Fecal metabolites of postpartum Holstein dairy cows, healthy and with left displaced abomasum (HILIC positive mode)

Postpartum Holstein cows diagnosed with left displaced abomasum and healthy cows matched for parity and days in milk were sampled for feces on the day of diagnosis, and the extracts were analysed by untargeted liquid chromatography–mass spectrometry. In this disorder the abomasum shifts to the left side of the abdomen, and affected cows show heavy fat mobilization and insulin resistance. Only compounds that differed between the two groups are listed, so this is not a full inventory of cow feces.

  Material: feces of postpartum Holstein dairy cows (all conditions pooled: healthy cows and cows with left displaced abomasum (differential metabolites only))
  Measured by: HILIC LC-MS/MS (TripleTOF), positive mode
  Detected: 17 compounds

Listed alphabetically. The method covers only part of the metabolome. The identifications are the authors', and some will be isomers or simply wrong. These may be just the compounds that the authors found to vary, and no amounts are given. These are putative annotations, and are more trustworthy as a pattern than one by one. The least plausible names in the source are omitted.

Adenine; Adenosine; Adenosine 2',3'-cyclic phosphate; Biliverdin; Cholic acid; Cytidine; Deoxyadenosine; Dimethylbenzimidazole; gamma-Linolenic acid; Linoleic acid; Linoleoyl ethanolamide; Maltotriose; Phytosphingosine; Sphingosine; Thymine; Traumatic acid; Tyrosine.

Nucleic acid breakdown products are prominent, including adenine, adenosine, deoxyadenosine, cytidine, thymine and adenosine 2',3'-cyclic phosphate, a product of RNA degradation. Dimethylbenzimidazole is the lower ligand of microbially made vitamin B12, and the primary bile acid cholic acid and the haem breakdown product biliverdin come from the host. Sphingoid bases and the polyunsaturated fatty acids linoleic and gamma-linolenic acid are also present.